**DGDG 32:0**

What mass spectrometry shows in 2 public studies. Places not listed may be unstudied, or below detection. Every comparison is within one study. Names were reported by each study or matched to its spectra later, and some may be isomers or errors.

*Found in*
- leaf (Solanum lycopersicum) | 1 study
- fruit pericarp (Solanum lycopersicum) | 1 study
- ocean water column (microbial community) | 1 study